# Intact polar lipids of Nitrosopumilus maritimus SCM1 cells detected by negative-mode LC-ion mobility MS

Nitrosopumilus maritimus SCM1 is a marine ammonia-oxidizing archaeon of the Thaumarchaeota. Cultures were grown to stationary phase and the cells collected on filters. Their lipids were extracted with MTBE and methanol, separated by reverse-phase UPLC, and analysed by ion mobility mass spectrometry in negative ion mode. Archaeal membranes are built from isoprenoid ether lipids, notably glycerol dialkyl glycerol tetraethers (GDGTs), which span the membrane and carry zero to four cyclopentane rings; crenarchaeol is a GDGT characteristic of Thaumarchaeota.

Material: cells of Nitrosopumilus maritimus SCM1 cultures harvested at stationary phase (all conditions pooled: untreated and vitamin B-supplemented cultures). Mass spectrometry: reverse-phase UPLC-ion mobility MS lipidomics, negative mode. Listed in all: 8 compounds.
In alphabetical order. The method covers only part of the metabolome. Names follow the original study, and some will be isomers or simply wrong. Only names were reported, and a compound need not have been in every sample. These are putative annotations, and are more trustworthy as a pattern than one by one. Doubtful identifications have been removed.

Diglycosyl-GDGT-3; Diglycosyl-hydroxy-GDGT-0; Diglycosyl-hydroxyl-GDGT-2; Diglycosyl-hydroxyl-GDGT-3; Hexose-phosphohexose-GDGT-2; Monoglycosyl-GDGT-0; Phosphohexose-crenarchaeol; Phosphohexose-GDGT-0.

Every identification is an intact polar tetraether lipid carrying a sugar or phosphohexose headgroup: mono- and diglycosyl GDGTs, hydroxylated GDGTs, and phosphohexose forms including crenarchaeol. These names come from library matching and are tentative. Crenarchaeol and its proposed stereoisomer could not be told apart by the ion mobility system used.